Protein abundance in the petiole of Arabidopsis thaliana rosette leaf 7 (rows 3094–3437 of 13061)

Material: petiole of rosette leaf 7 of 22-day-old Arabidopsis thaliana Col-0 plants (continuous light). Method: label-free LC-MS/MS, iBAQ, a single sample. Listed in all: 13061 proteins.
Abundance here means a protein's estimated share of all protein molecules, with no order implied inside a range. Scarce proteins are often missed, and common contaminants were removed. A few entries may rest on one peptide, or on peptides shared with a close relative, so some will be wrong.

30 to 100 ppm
gene	accession	name
AGO1	O04379	Protein argonaute 1
At1g22510	AT1G22510	E3 ubiquitin-protein ligase RNF170
At1g43690	AT1G43690	Uncharacterized protein At1g43690
At1g52780	AT1G52780	RING-type E3 ubiquitin transferase
At1g53760	AT1G53760	(thale cress) hypothetical protein
At1g60990	Q681Y3	Putative transferase At1g60990, chloroplastic
At1g66080	AT1G66080	Uncharacterized protein
At1g73180	AT1G73180	Eukaryotic translation initiation factor 2A
At1g77670	AT1G77670	At1g77670
At1g78040	AT1G78040	Pollen Ole e 1 allergen and extensin family protein
At1g78140	Q8LBV4	Uncharacterized methyltransferase At1g78140, chloroplastic
At1g79260	O64527	Peroxynitrite isomerase Rv2717c
At2g02400	AT2G02400	NAD(P)-binding Rossmann-fold superfamily protein
At2g26730	O48788	Probable inactive receptor kinase At2g26730
At2g34160	O22969	Uncharacterized protein At2g34160
At2g34970	AT2G34970	Translation initiation factor eIF2B subunit epsilon
At2g38710	Q9ZVJ2	Uncharacterized protein At2g38710
At3g04830	AT3G04830	ER membrane protein complex subunit 2
At3g13160	Q9LK57	Small ribosomal subunit protein mS79 (rPPR3b)
At3g15290	AT3G15290	(thale cress) hypothetical protein
At3g15980	Q8L828	Coatomer subunit beta'-3
At3g18215	AT3G18215	(thale cress) hypothetical protein
At3g19340	AT3G19340	Aminopeptidase (DUF3754)
AT3G24200	AT3G24200	
AT3G50590	AT3G50590	
At3g51050	AT3G51050	FG-GAP repeat-containing protein
At4g04200	AT4G04200	Signal peptidase complex subunit 2
At4g10000	AT4G10000	Thioredoxin family protein
At4g14360	Q93YV7	Probable methyltransferase PMT3
AT4G169907	AT4G169907	
AT4G20760	AT4G20760	
At4g22360	AT4G22360	SWIB complex BAF60b domain-containing protein
At4g26870	Q8H104	Aspartate--tRNA ligase 1, cytoplasmic
At4g35850	Q8VYR5	Pentatricopeptide repeat-containing protein At4g35850, mitochondrial
At4g38690	AT4G38690	(thale cress) hypothetical protein
At5g03460	AT5G03460	(thale cress) hypothetical protein
At5g03660	AT5G03660	Uncharacterized protein
At5g05960	AT5G05960	AT5G05960 protein
AT5G06260	AT5G06260	
At5g09620	AT5G09620	Octicosapeptide/Phox/Bem1p family protein
At5g13200	Q9LYV6	GEM-like protein 5
At5g24460	AT5G24460	Uncharacterized protein
At5g35970	AT5G35970	AT5G35970 protein
At5g53620	AT5G53620	DUF7725 domain-containing protein
At5g54855	AT5G54855	AT1g27100/T7N9_16
At5g59730	AT5G59730	Exocyst subunit Exo70 family protein
ATEXO70D2	AT1G54090	
ATG3	Q0WWQ1	Autophagy-related protein 3
BIG3	Q9LPC5	Brefeldin A-inhibited guanine nucleotide-exchange protein 3
BIO2	P54967	Biotin synthase, mitochondrial
BSK5	Q9FIL1	Serine/threonine-protein kinase BSK5
CABIN1	F4JV59	Calcineurin-binding protein 1
CESA1	O48946	Cellulose synthase A catalytic subunit 1 [UDP-forming]
CESA6	Q94JQ6	Cellulose synthase A catalytic subunit 6 [UDP-forming]
CTPA2	O23614	Carboxyl-terminal-processing peptidase 2, chloroplastic
CuAOzeta	Q8L866	Amine oxidase [copper-containing] zeta, peroxisomal
CYSD2	Q9SXS7	Bifunctional L-3-cyanoalanine synthase/cysteine synthase D2
DEX1	F4IYM4	Protein DEFECTIVE IN EXINE FORMATION 1
DFRA	P51102	Dihydroflavonol 4-reductase
DGD2	Q8W1S1	Digalactosyldiacylglycerol synthase 2, chloroplastic
DHAPRD	Q9SCX9	Glycerol-3-phosphate dehydrogenase [NAD(+)] 1, chloroplastic
EFTS	Q5XF75	Elongation factor Ts, mitochondrial
EIF4B2	Q9SAD7	Eukaryotic translation initiation factor 4B2
EIF4E1	O23252	Eukaryotic translation initiation factor 4E-1
F3H	Q9S818	Naringenin,2-oxoglutarate 3-dioxygenase
FLN1	Q9M394	Fructokinase-like 1, chloroplastic
FPGS1	F4K2A1	Folylpolyglutamate synthase
GEBPL	Q9SB42	GLABROUS1 enhancer-binding protein-like
GSTU17	Q9FUS8	Glutathione S-transferase U17
HSP70-15	F4HQD4	Heat shock 70 kDa protein 15
IAA14	Q38832	Auxin-responsive protein IAA14
ILL1	P54969	IAA-amino acid hydrolase ILR1-like 1
KAI2	Q9SZU7	Probable esterase KAI2
KDSA2	Q6NQL4	2-dehydro-3-deoxyphosphooctonate aldolase 2
LA1	Q93ZV7	La protein 1
MCCB	Q9LDD8	Methylcrotonoyl-CoA carboxylase beta chain, mitochondrial
MEFG2	F4IW10	Elongation factor G-2, mitochondrial
NADP-ME4	Q9CA83	NADP-dependent malic enzyme 4, chloroplastic
ORRM2	Q9FIU6	Organelle RRM domain-containing protein 2, mitochondrial
P4H7	Q8L970	Probable prolyl 4-hydroxylase 7
PAPP5	Q84XU2	Serine/threonine-protein phosphatase 5
PER71	Q43387	Peroxidase 71
PGLP2	Q8GWU0	Phosphoglycolate phosphatase 2
PME34	Q9M3B0	Probable pectinesterase/pectinesterase inhibitor 34
PTC52	Q8W496	Protochlorophyllide-dependent translocon component 52, chloroplastic
RABA5B	Q9SRS5	Ras-related protein RABA5b
RAF24	O64768	RAF-like serine/threonine-protein kinase 24
RPA2A	Q9ZQ19	Replication protein A 32 kDa subunit A
RPN9B	Q8GYA6	26S proteasome non-ATPase regulatory subunit 13 homolog B
RPP8	Q8W4J9	Disease resistance protein RPP8
RPT4B	Q9MAK9	26S proteasome regulatory subunit S10B homolog B
RS2Z33	Q8VYA5	Serine/arginine-rich splicing factor RS2Z33
SAC7	Q9C5G5	Phosphoinositide phosphatase SAC7
SCPL25	Q8L9Y0	Serine carboxypeptidase-like 25
SDC	Q9MA74	Serine decarboxylase
SE	Q9ZVD0	Serrate RNA effector molecule
SEC6	Q94AI6	Exocyst complex component SEC6
SNF4	Q944A6	Sucrose nonfermenting 4-like protein
SRK2G	P43292	Serine/threonine-protein kinase SRK2G
SSL5	Q9CAZ7	Protein STRICTOSIDINE SYNTHASE-LIKE 5
STR10	Q9SR92	Rhodanese-like domain-containing protein 10
TATB	Q9XH75	Sec-independent protein translocase protein TATB, chloroplastic
TH2	F4KFT7	Bifunctional TH2 protein, mitochondrial
TIF3D1	P56820	Eukaryotic translation initiation factor 3 subunit D
TOM6	Q9XIA7	Mitochondrial import receptor subunit TOM6 homolog
TUBG1	P38557	Tubulin gamma-1 chain
UBL5	Q9FGZ9	Ubiquitin-like protein 5
UGT92A1	Q9LXV0	UDP-glycosyltransferase 92A1
VAMP714	Q9FMR5	Vesicle-associated membrane protein 714
VHA-E3	P0CAN7	V-type proton ATPase subunit E3

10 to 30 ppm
gene	accession	protein_name
AAE5	Q9FFE6	Probable acyl-activating enzyme 5, peroxisomal
ABC1K1	Q8RWG1	Protein ACTIVITY OF BC1 COMPLEX KINASE 1, chloroplastic
ABCC1	Q9C8G9	ABC transporter C family member 1
ACA1	Q37145	Calcium-transporting ATPase 1
ACH2	F4HU51	Acyl-CoA hydrolase 2
AGD7	O80925	ADP-ribosylation factor GTPase-activating protein AGD7
AGM1	Q9C7F9	Arabinogalactan O-methyltransferase 1
AHASS2	Q9FFF4	Acetolactate synthase small subunit 2, chloroplastic
ALY4	Q6NQ72	THO complex subunit 4D
AOC1	Q9LS03	Allene oxide cyclase 1, chloroplastic
APR1	P92979	5'-adenylylsulfate reductase 1, chloroplastic
ARASP2	O23053	Probable membrane metalloprotease ARASP2, chloroplastic
At1g02335	Q9FZ27	Germin-like protein subfamily 2 member 2
At1g02475	AT1G02475	Polyketide cyclase/dehydrase and lipid transport superfamily protein
At1g03350	AT1G03350	BSD domain-containing protein
At1g05320	AT1G05320	Uncharacterized protein At1g05320
At1g06640	Q9C5K7	1-aminocyclopropane-1-carboxylate oxidase homolog 2
At1g07040	Q9LMJ7	2-oxoadipate dioxygenase/decarboxylase, chloroplastic
At1g09150	AT1G09150	(thale cress) hypothetical protein
At1g15320	AT1G15320	Seed dormancy control protein
At1g19450	Q93YP9	Sugar transporter ERD6-like 4
At1g26460	Q9FZD1	Pentatricopeptide repeat-containing protein At1g26460, mitochondrial
At1g28660	Q9FPE4	GDSL esterase/lipase At1g28660
At1g30470	AT1G30470	SIT4 phosphatase-associated family protein
At1g48610	Q94AD1	Putative DNA-binding protein At1g48610
At1g59710	AT1G59710	Actin cross-linking protein (DUF569)
At1g67750	Q9FXD8	Probable pectate lyase 5
At1g72960	Q9SSN0	Protein ROOT HAIR DEFECTIVE 3 homolog 1
At1g77540	Q9CAQ2	Acetyltransferase At1g77540
At2g03420	AT2G03420	Uncharacterized protein At2g03420
At2g07360	AT2G07360	Uncharacterized protein At2g07360
AT2G18740	AT2G18740	
At2g20920	AT2G20920	(thale cress) hypothetical protein
At2g20930	AT2G20930	AT2G20930 protein
At2g23090	O64818	Uncharacterized protein At2g23090
At2g24580	Q9SJA7	Probable sarcosine oxidase
At2g25310	AT2G25310	ER membrane protein complex subunit-like protein (DUF2012)
At2g25430	Q8LF20	Putative clathrin assembly protein At2g25430
At2g29320	Q9ZW15	Tropinone reductase homolog At2g29320
AT2G30000	AT2G30000	
At2g37400	AT2G37400	Uncharacterized protein
At2g38610	Q9ZVI3	KH domain-containing protein At2g38610
At2g39420	AT2G39420	Putative phospholipase
At2g42770	AT2G42770	Expressed protein
At2g43780	AT2G43780	At2g43780/F18O19.11
At3g03270	AT3G03270	(thale cress) hypothetical protein
At3g05100	AT3G05100	Methyltransferase type 12 domain-containing protein
At3g05230	Q9MA96	Signal peptidase complex subunit 3A
At3g09800	Q84LG4	Coatomer subunit zeta-2
At3g14220	Q9LJP2	GDSL esterase/lipase At3g14220
AT3G15690	AT3G15690	
At3g25150	AT3G25150	AT3g25150/MJL12_9
At3g46630	AT3G46630	Uncharacterized protein
At3g52470	AT3G52470	(thale cress) hypothetical protein
At3g55290	AT3G55290	(thale cress) hypothetical protein
AT3G56010	AT3G56010	
At3g59500	AT3G59500	Integral membrane HRF1 family protein
At3g62370	AT3G62370	AT3G62370 protein
At3g62560	AT3G62560	small monomeric GTPase
At4g00090	AT4G00090	AT4g00090/F6N15_8
At4g01883	AT4G01883	Coenzyme Q-binding protein COQ10 START domain-containing protein
At4g05090	Q9M0Y6	Putative 3'(2'),5'-bisphosphate nucleotidase, mitochondrial
At4g10110	AT4G10110	At4g10100
AT4G10750	AT4G10750	
At4g12340	AT4G12340	AT4g12340/T4C9_180
At4g12790	AT4G12790	GPN-loop GTPase 3
At4g12830	AT4G12830	AT4g12830/T20K18_180
At4g13710	Q944R1	Probable pectate lyase 15
At4g18465	F4JRJ6	Probable pre-mRNA-splicing factor ATP-dependent RNA helicase DEAH9
At4g20150	AT4G20150	Excitatory amino acid transporter
At4g21110	AT4G21110	AT4g21110/F7J7_50
At4g21660	AT4G21660	Spliceosome associated protein-like
AT4G22720	AT4G22720	
At4g25680	AT4G25680	PPPDE domain-containing protein
At4g26210	AT4G26210	Copia-like retroelement pol polyprotein
At4g26620	AT4G26620	Sucrase-like protein
At4g27640	AT4G27640	AT4G27640 protein
At4g29490	AT4G29490	Xaa-Pro dipeptidase
At4g32130	Q8VY97	ER membrane protein complex subunit 7 homolog
At4g32930	AT4G32930	Uncharacterized protein
At4g32940	Q39119	Vacuolar-processing enzyme gamma-isozyme
At4g37210	AT4G37210	Tetratricopeptide SHNi-TPR domain-containing protein
AT4G38350	AT4G38350	
At5g02740	AT5G02740	Uncharacterized protein At5g02740
At5g02890	AT5G02890	HXXXD-type acyl-transferase family protein
At5g03370	AT5G03370	acylphosphatase
At5g03430	AT5G03430	FAD synthase
At5g04885	AT5G04885	Uncharacterized protein At5g04885
At5g05670	AT5G05670	Signal recognition particle receptor subunit beta
At5g07910	AT5G07910	Leucine-rich repeat (LRR) family protein
AT5G08580	AT5G08580	
At5g11340	AT5G11340	Acyl-CoA N-acyltransferases (NAT) superfamily protein
At5g11580	AT5G11580	Regulator of chromosome condensation (RCC1) family protein
At5g11890	AT5G11890	EMB3135
At5g15610	AT5G15610	Uncharacterized protein At5g15610
At5g16870	AT5G16870	peptidyl-tRNA hydrolase
At5g39080	AT5G39080	Uncharacterized protein
AT5G40490	AT5G40490	
At5g42220	AT5G42220	AT5g42220/K5J14_2
At5g46070	AT5G46070	Uncharacterized protein At5g46070
At5g46580	Q9LS25	Pentatricopeptide repeat-containing protein At5g46580, chloroplastic
At5g49215	AT5G49215	Pectin lyase-like superfamily protein
At5g58800	Q9LUX9	Probable NAD(P)H dehydrogenase (quinone) FQR1-like 3
At5g62140	AT5G62140	Uncharacterized protein At5g62140
At5g67630	AT5G67630	RuvB-like helicase
BSK7	F4I3M3	Serine/threonine-protein kinase BSK7
CAX1	Q39253	Vacuolar cation/proton exchanger 1
CBSCBS2	Q9CAR3	SNF1-related protein kinase regulatory subunit gamma-1-like
CCR4-1	Q8W0Z9	Carbon catabolite repressor protein 4 homolog 1
CDKF-1	O80345	Cyclin-dependent kinase F-1
CLPF	Q67Y99	Clp protease adapter protein ClpF, chloroplastic
CML42	Q9SVG9	Calcium-binding protein CML42
COG7	Q9FGN0	Conserved oligomeric Golgi complex subunit 7
COPT6	Q8GWP3	Copper transporter 6
COV1	F4IUE7	Protein CONTINUOUS VASCULAR RING 1
COX1	P60620	Cytochrome c oxidase subunit 1
COX6A	Q9T070	Cytochrome c oxidase subunit 6a, mitochondrial
CPK21	Q9ZSA2	Calcium-dependent protein kinase 21
CSP3	Q94C69	Cold shock domain-containing protein 3
CSP4	Q38896	Cold shock domain-containing protein 4
CUL1	Q94AH6	Cullin-1
CYP71B2	O65788	Cytochrome P450 71B2
D2HGDH	O23240	D-2-hydroxyglutarate dehydrogenase, mitochondrial
DEGP7	Q8RY22	Protease Do-like 7
DLD	Q94AX4	D-lactate dehydrogenase [cytochrome], mitochondrial
DRMH1	P93017	Dormancy-associated protein homolog 1
DRP3A	Q8S944	Dynamin-related protein 3A
EIF(ISO)4G2	O82233	Eukaryotic translation initiation factor isoform 4G-2
EIF4B3	Q9SZP8	Eukaryotic translation initiation factor 4B3
ERD6	O04036	Sugar transporter ERD6
ETFB	Q9LSW8	Electron transfer flavoprotein subunit beta, mitochondrial
EXPA13	Q9M9P0	Expansin-A13
FATA2	Q9SV64	Oleoyl-acyl carrier protein thioesterase 2, chloroplastic
FLA16	Q8RWC5	Fasciclin-like arabinogalactan protein 16
FOLB2	Q9FM54	Dihydroneopterin aldolase 2
FTSH3	Q84WU8	ATP-dependent zinc metalloprotease FTSH 3, mitochondrial
GAUT7	Q9ZVI7	Probable galacturonosyltransferase 7
GET3D	Q6DYE4	ATPase GET3D, chloroplastic
GSNAP	Q9SPE5	Gamma-soluble NSF attachment protein
GSTU18	Q9FUS9	Glutathione S-transferase U18
HAG2	Q9FJT8	Histone acetyltransferase type B catalytic subunit
HDT4	Q9M4T3	Histone deacetylase HDT4
HIR1	Q9FM19	Hypersensitive-induced response protein 1
HIR3	Q9SRH6	Hypersensitive-induced response protein 3
HRD3A	Q9LM25	ERAD-associated E3 ubiquitin-protein ligase component HRD3A
HTH	Q9S746	Protein HOTHEAD
IF3-2	O82234	Translation initiation factor IF3-2, chloroplastic
INVE	Q9FK88	Alkaline/neutral invertase E, chloroplastic
IPK2a	Q9LY23	Inositol polyphosphate multikinase alpha
IQD2	Q93ZH7	Protein IQ-DOMAIN 2
IQD31	Q8L4D8	Protein IQ-DOMAIN 31
LACS1	O22898	Long chain acyl-CoA synthetase 1
LSM8	Q8VYI0	Sm-like protein LSM8
LYSA1	Q949X7	Diaminopimelate decarboxylase 1, chloroplastic
MCCA	Q42523	Methylcrotonoyl-CoA carboxylase subunit alpha, mitochondrial
MDN1	A0A1P8AUY4	Midasin
MFL1	Q9FHX2	Protein MITOFERRINLIKE 1, chloroplastic
MIND1	Q9MBA2	Septum site-determining protein minD homolog, chloroplastic
MRF1	Q94BR1	MA3 DOMAIN-CONTAINING TRANSLATION REGULATORY FACTOR 1
MS3	Q0WNZ5	5-methyltetrahydropteroyltriglutamate--homocysteine methyltransferase 3, chloroplastic
MSRB3	Q9M0Z6	Peptide methionine sulfoxide reductase B3
MURE	F4I3P9	UDP-N-acetylmuramoyl-L-alanyl-D-glutamate--2,6-diaminopimelate ligase MurE homolog, chloroplastic
NDB1	Q1JPL4	External alternative NAD(P)H-ubiquinone oxidoreductase B1, mitochondrial
NPF2.10	Q944G5	Protein NRT1/ PTR FAMILY 2.10
NPF8.3	P46032	Protein NRT1/ PTR FAMILY 8.3
NUDT14	Q9SZ63	Nudix hydrolase 14, chloroplastic
NUDT20	Q8VXZ0	Nudix hydrolase 20, chloroplastic
NUDT23	P93740	Nudix hydrolase 23, chloroplastic
NUP50A	Q9C829	Nuclear pore complex protein NUP50A
NUP98A	Q8RY25	Nuclear pore complex protein NUP98A
OEP21B	Q9FPG2	Outer envelope pore protein 21B, chloroplastic
OPT3	O23482	Oligopeptide transporter 3
OS9	Q8GWH3	Protein OS-9 homolog
PAB5	Q05196	Polyadenylate-binding protein 5
PAE5	Q9SR22	Pectin acetylesterase 5
PAL3	P45725	Phenylalanine ammonia-lyase 3
PAO5	Q9SU79	Probable polyamine oxidase 5
PAT24	Q52T38	Protein S-acyltransferase 24
PCNA2	Q9ZW35	Proliferating cell nuclear antigen 2
PDAT1	Q9FNA9	Phospholipid:diacylglycerol acyltransferase 1
PDR2	Q9LT02	Probable manganese-transporting ATPase PDR2
PER2	AT1G05250	
PER21	Q42580	Peroxidase 21
PIMT1	Q42539	Protein-L-isoaspartate O-methyltransferase 1
PME35	Q9LYT5	Probable pectinesterase/pectinesterase inhibitor 35
PMI1	Q9C8E6	Protein PLASTID MOVEMENT IMPAIRED 1
PMP	AT3G24160	
PSRP6	Q9FKP0	Large ribosomal subunit protein cL38
PTAC12	F4IHY7	Protein PLASTID TRANSCRIPTIONALLY ACTIVE 12, chloroplastic
PUB1	Q9LF41	Probable ubiquitin conjugation factor E4
PUMY	Q84K35	Pseudouridine-5'-phosphate glycosidase
PUX10	Q9M0N1	Plant UBX domain-containing protein 10
PXG4	Q9CAB7	Probable peroxygenase 4
QQT2	Q8W586	GPN-loop GTPase QQT2
RABA4B	Q9SMQ6	Ras-related protein RABA4b
RALF23	Q9LUS7	Rapid alkalinization factor 23
RBG6	Q9FZ84	Small ribosomal subunit protein mS86
RBP47A	F4I3B3	Polyadenylate-binding protein RBP47A
RD29A	Q06738	Low-temperature-induced 78 kDa protein
RH8	Q8RXK6	DEAD-box ATP-dependent RNA helicase 8
RIBA2	Q6NLQ7	Monofunctional riboflavin biosynthesis protein RIBA 2, chloroplastic
RLK902	Q9LVI6	Probable inactive receptor kinase RLK902
RLP29	Q9SJH6	Receptor like protein 29
RPI4	Q9FI13	Probable ribose-5-phosphate isomerase 4, chloroplastic
RPL27AC	P49637	Large ribosomal subunit protein uL15x
RPN13	O48726	26S proteasome regulatory subunit RPN13
RPP13L4	Q38834	Disease resistance RPP13-like protein 4
RPS19	P39697	Small ribosomal subunit protein uS19m
SAG13	Q9ZW18	Senescence-associated protein 13
SCPL42	Q9FH05	Serine carboxypeptidase-like 42
SCPL50	Q9M9Q6	Serine carboxypeptidase-like 50
SEC24C	Q9M081	Protein transport protein SEC24 C
SH3P1	Q9C865	SH3 domain-containing protein 1
SPMS	Q94BN2	Spermine synthase
SQD2	Q8S4F6	Sulfoquinovosyl transferase SQD2
TIC21	Q9SHU7	Protein TIC 21, chloroplastic
TOL9	Q8L860	TOM1-like protein 9
TOM20-3	P82874	Mitochondrial import receptor subunit TOM20-3
TOPP2	P48482	Serine/threonine-protein phosphatase PP1 isozyme 2
TPK1	B9DGU7	Thiamine pyrophosphokinase 1
TRM112B	Q9C9R3	Multifunctional methyltransferase subunit TRM112 homolog B
TRM9	Q94A09	tRNA (carboxymethyluridine(34)-5-O)-methyltransferase
TRX4	Q39239	Thioredoxin H4
UGGT	Q0WL80	UDP-glucose:glycoprotein glucosyltransferase
UGT71C4	Q9LML6	Flavonol 3-O-glucosyltransferase UGT71C4
UGT74D1	Q9SKC5	UDP-glycosyltransferase 74D1
UKL2	Q9LK34	Uridine/cytidine kinase UKL1, chloroplastic
VCL1	Q93VQ0	Protein VACUOLELESS1
VHA-d1	Q9LJI5	V-type proton ATPase subunit d1
VHA-G2	O82629	V-type proton ATPase subunit G2
VPS32.2	Q9SZE4	Vacuolar protein sorting-associated protein 32 homolog 2
VTE1	Q94FY7	Tocopherol cyclase, chloroplastic
XI-K	F4K5J1	Myosin-17
XK1	Q8L794	D-ribulose kinase